== MGDG 32:1 ==

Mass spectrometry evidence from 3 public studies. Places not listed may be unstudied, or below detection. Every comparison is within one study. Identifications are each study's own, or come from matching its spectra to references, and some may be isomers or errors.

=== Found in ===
  cultured cells (Chaetoceros tenuissimus): 1 study
  leaf (Solanum lycopersicum): 1 study
  fruit pericarp (Solanum lycopersicum): 1 study
  ocean water column (microbial community): 1 study